# Targeted metabolite profile of feces from healthy Chinese adults

Stool samples from healthy adult volunteers, age- and sex-matched to patients with inflammatory bowel disease, were freeze-dried and extracted. About three hundred predefined metabolites were quantified against authentic standards with a derivatization-based targeted liquid chromatography–tandem mass spectrometry panel. The panel covers short-chain fatty acids, amino acids, sugars, bile acids, acylcarnitines, organic acids and microbial aromatic and indole metabolites.

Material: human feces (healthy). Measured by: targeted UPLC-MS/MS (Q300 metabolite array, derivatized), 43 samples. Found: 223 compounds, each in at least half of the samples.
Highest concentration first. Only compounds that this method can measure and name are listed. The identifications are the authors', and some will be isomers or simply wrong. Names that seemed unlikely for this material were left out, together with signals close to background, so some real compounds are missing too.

| name | found in |
| --- | --- |
| Acetic acid | 43/43 |
| Propionic acid | 43/43 |
| Butyric acid | 43/43 |
| Glucose | 43/43 |
| 1-Methylnicotinamide | 43/43 |
| Phenylacetic acid | 43/43 |
| Alanine | 43/43 |
| Xylose | 43/43 |
| Valeric acid | 43/43 |
| Leucine | 43/43 |
| 2-Methylbutyric acid | 43/43 |
| Valine | 43/43 |
| Lysine | 43/43 |
| Isovaleric acid | 43/43 |
| Linoleic acid | 43/43 |
| Isoleucine | 43/43 |
| Pyroglutamic acid | 43/43 |
| Glutamic acid | 43/43 |
| Glycine | 43/43 |
| Phenylalanine | 43/43 |
| Oleic acid | 43/43 |
| Cystine | 42/43 |
| Tyrosine | 43/43 |
| Deoxycholic acid | 42/43 |
| Citrulline | 43/43 |
| Methionine | 43/43 |
| Proline | 43/43 |
| Serine | 43/43 |
| Aspartic acid | 43/43 |
| Threonine | 43/43 |
| 5-Aminolevulinic acid | 43/43 |
| Succinic acid | 43/43 |
| N-Acetylglucosamine | 43/43 |
| Lithocholic acid | 43/43 |
| GABA | 43/43 |
| beta-Alanine | 43/43 |
| Lactic acid | 43/43 |
| Rhamnose | 43/43 |
| Methylmalonic acid | 43/43 |
| Arginine | 42/43 |
| Malic acid | 43/43 |
| Isodeoxycholic acid | 41/43 |
| Tryptophan | 43/43 |
| Hydrocinnamic acid | 43/43 |
| Glutamine | 43/43 |
| Ornithine | 43/43 |
| 2-Aminobutyric acid | 43/43 |
| Histidine | 43/43 |
| Hydroxypropionic acid | 43/43 |
| Adrenic acid | 43/43 |
| Fructose | 43/43 |
| alpha-Linolenic acid | 43/43 |
| Acetylglycine | 43/43 |
| Imidazolepropionic acid | 43/43 |
| Glutaric acid | 43/43 |
| Caproic acid | 43/43 |
| Ribulose | 43/43 |
| Ursodeoxycholic acid | 43/43 |
| Maltose or Lactose | 43/43 |
| Chenodeoxycholic acid | 26/43 |
| Oxalic acid | 43/43 |
| N-Acetylneuraminic acid | 43/43 |
| 12-Ketodeoxycholic acid | 41/43 |
| Palmitoleic acid | 43/43 |
| Xylulose | 43/43 |
| Cholic acid | 43/43 |
| Glycolic acid | 43/43 |
| Ursocholic acid | 43/43 |
| Methylsuccinic acid | 43/43 |
| Caprylic acid | 43/43 |
| N-Acetylaspartic acid | 43/43 |
| Pentadecanoic acid | 43/43 |
| 3-Hydroxybutyric acid | 43/43 |
| Isolithocholic acid | 43/43 |
| N-Acetylserine | 43/43 |
| Fucose | 42/43 |
| Leu-Gly | 43/43 |
| Shikimic acid | 43/43 |
| Glutaconic acid | 43/43 |
| Isocaproic acid | 43/43 |
| Gly-Pro | 43/43 |
| Adipic acid | 43/43 |
| 3-Methyl-2-oxovaleric acid | 43/43 |
| Ketoleucine | 43/43 |
| 4-Hydroxyphenylacetic acid | 43/43 |
| Asparagine | 43/43 |
| Creatine | 43/43 |
| Vanillic acid | 41/43 |
| Arachidonic acid | 43/43 |
| beta-Muricholic acid | 40/43 |
| Pyruvic acid | 31/43 |
| Fumaric acid | 43/43 |
| Myristic acid | 43/43 |
| 2-Hydroxy-3-methylbutyric acid | 42/43 |
| Gluconolactone | 43/43 |
| Carnitine | 43/43 |
| Azelaic acid | 43/43 |
| Pipecolic acid | 43/43 |
| 3-Methyl-2-oxobutanoic acid | 43/43 |
| FA 22:5 | 42/43 |
| 2-Hydroxybutyric acid | 42/43 |
| Protocatechuic acid | 43/43 |
| Benzoic acid | 43/43 |
| 7-Dehydrocholic acid | 43/43 |
| Sarcosine | 43/43 |
| 3-Hydroxyphenylacetic acid | 42/43 |
| Methylmalonylcarnitine | 43/43 |
| Dihomo-gamma-linolenic acid | 42/43 |
| Glu-Ala | 42/43 |
| Nutriacholic acid | 43/43 |
| Isoursodeoxycholic acid | 43/43 |
| Hyodeoxycholic acid | 43/43 |
| Indole-3-propionic acid | 43/43 |
| FA 17:1 | 43/43 |
| Docosahexaenoic acid | 43/43 |
| cis-Aconitic acid | 43/43 |
| Glyceric acid | 43/43 |
| Dihydrocaffeic acid | 43/43 |
| Malonic acid | 43/43 |
| Citric acid | 43/43 |
| Phenyllactic acid | 43/43 |
| Homovanillic acid | 43/43 |
| N-Acetylglutamine | 43/43 |
| gamma-Linolenic acid | 42/43 |
| 2-Oxoglutaric acid | 43/43 |
| Lauric acid | 43/43 |
| Glucose 6-phosphate | 43/43 |
| Hydroxyphenyllactic acid | 42/43 |
| 2-Butenoic acid | 43/43 |
| Nonanoic acid | 43/43 |
| Docosapentaenoic acid | 41/43 |
| Capric acid | 43/43 |
| Ribonic acid | 29/43 |
| Quinic acid | 41/43 |
| Methylglutaric acid | 43/43 |
| Phenylpyruvic acid | 43/43 |
| Hyocholic acid | 41/43 |
| Heptanoic acid | 43/43 |
| Indole-3-acetic acid | 43/43 |
| Suberic acid | 43/43 |
| 12-Ketochenodeoxycholic acid | 36/43 |
| CAR 3:0;DC | 41/43 |
| 4-Hydroxyproline | 41/43 |
| N-Acetylhistidine | 39/43 |
| Pimelic acid | 43/43 |
| Sebacic acid | 43/43 |
| Citramalic acid | 43/43 |
| 4-Hydroxybenzoic acid | 43/43 |
| Indole-3-carboxaldehyde | 43/43 |
| FA 13:0 | 43/43 |
| 3-Methyladipic acid | 43/43 |
| Dimethylglycine | 43/43 |
| Glucaric acid | 42/43 |
| 4-Methylhexanoic acid | 41/43 |
| Indole-3-carboxylic acid | 41/43 |
| Galactonic acid | 42/43 |
| S-Methylcysteine | 43/43 |
| EPA | 43/43 |
| 2-Hydroxycaproic acid | 43/43 |
| 2-Hydroxyisobutyric acid | 40/43 |
| 4-Hydroxyhippuric acid | 43/43 |
| AMP | 43/43 |
| Erythronic acid | 43/43 |
| Indoleacrylic acid | 37/43 |
| 1-Methylhistidine | 43/43 |
| Melibiose | 34/43 |
| Indolelactic acid | 43/43 |
| Guanidoacetic acid | 32/43 |
| Threonic acid | 42/43 |
| 3-(3-Hydroxyphenyl)-3-hydroxypropanoic acid | 42/43 |
| 4-Hydroxycinnamic acid | 43/43 |
| Myristoleic acid | 41/43 |
| Undecanoic acid | 43/43 |
| Glycodeoxycholic acid | 41/43 |
| 7,12-Diketolithocholic acid | 37/43 |
| Norcholic acid | 43/43 |
| FA 14:1 | 42/43 |
| Anserine | 34/43 |
| FA 15:1 | 43/43 |
| Isocitric acid | 38/43 |
| 12-Hydroxystearic acid | 37/43 |
| Carnosine | 31/43 |
| 5-Hydroxytryptophan | 42/43 |
| CAR 16:0 | 43/43 |
| Glycochenodeoxycholic acid | 43/43 |
| CAR 18:1 | 43/43 |
| 3-Hydroxyisovaleric acid | 43/43 |
| 2-Hydroxyphenylacetic acid | 43/43 |
| Picolinic acid | 38/43 |
| CAR 18:0 | 42/43 |
| Glycolithocholic acid | 43/43 |
| FA 12:1 | 43/43 |
| Taurochenodeoxycholic acid | 43/43 |
| Glycocholic acid | 43/43 |
| Mandelic acid | 43/43 |
| CAR 18:2 | 42/43 |
| Tartaric acid | 43/43 |
| Glycoursodeoxycholic acid | 43/43 |
| CAR 10:0 | 43/43 |
| Taurocholic acid | 43/43 |
| 2-Furoic acid | 40/43 |
| CAR 2:0 | 43/43 |
| Taurodeoxycholic acid | 37/43 |
| Cinnamic acid | 43/43 |
| Citraconic acid | 42/43 |
| CAR 3:0 | 43/43 |
| Hippuric acid | 39/43 |
| Phenylacetylglutamine | 38/43 |
| 2-Oxoadipic acid | 41/43 |
| Glycochenodeoxycholic acid 3-sulfate | 36/43 |
| CAR 14:0 | 42/43 |
| 4-Hydroxymandelic acid | 29/43 |
| CAR 5:0 | 43/43 |
| CAR 5:0;3OH | 42/43 |
| Tauroursodeoxycholic acid | 40/43 |
| CAR DC6:0 | 40/43 |
| Glutarylcarnitine | 34/43 |
| Taurolithocholic acid | 36/43 |
| CAR 12:0 | 42/43 |
| CAR 4:0 | 40/43 |
| Glycohyocholic acid | 31/43 |
| CAR 6:0 | 42/43 |
| CAR 8:0 | 41/43 |

Acetic, propionic and butyric acid, the main short-chain fatty acids from bacterial fermentation of dietary fibre, lead the list, followed by glucose, 1-methylnicotinamide, phenylacetic acid and a mix of amino acids, sugars and other fatty acids. Unconjugated secondary bile acids such as deoxycholic and lithocholic acid rank above their conjugated primary precursors, which is consistent with extensive microbial deconjugation and 7α-dehydroxylation in the healthy colon.